Isovalerylcarnitine

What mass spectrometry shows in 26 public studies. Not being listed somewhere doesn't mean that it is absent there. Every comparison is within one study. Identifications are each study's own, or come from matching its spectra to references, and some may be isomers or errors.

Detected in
  blood plasma (Homo sapiens); 3 studies
  HEK293 cells (Homo sapiens); 2 studies
  blood serum (Homo sapiens); 2 studies
  feces (Mus musculus); 2 studies
  heart (Mus musculus); 2 studies
  blood plasma (Mus musculus); 2 studies
  antler tip mesenchyme (Cervus nippon); 1 study
  blood plasma (Equus caballus); 1 study
  dried blood spot (Homo sapiens); 1 study
  seminal plasma (Homo sapiens); 1 study
  bronchial epithelial lining fluid (Homo sapiens); 1 study
  nasal lavage fluid (Homo sapiens); 1 study
  sputum (Homo sapiens); 1 study
  urine (Homo sapiens); 1 study
  blood serum (Mus musculus); 1 study
  colon contents (Mus musculus); 1 study
  blood plasma (Rattus norvegicus); 1 study
  blood serum (Rattus norvegicus); 1 study
  placenta (Sus scrofa); 1 study
  milk (Sus scrofa); 1 study

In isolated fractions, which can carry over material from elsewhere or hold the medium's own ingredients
  gastric cancer organoids, culture medium (Homo sapiens); 1 study

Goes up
  colonic feces of BALB/c recipient mice 14 days after allogeneic transplantation; acute GVHD (bone marrow plus T cells) vs bone marrow only transplant: 6.7× (n=6)
  heart tissue of mice; 4-week swimming exercise vs sedentary: 4.1× (n=5)

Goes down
  hearts of 15-week-old male FVB mice; ErbB2 knock-in plus ERRα knockout vs wild type: 2× (n=8)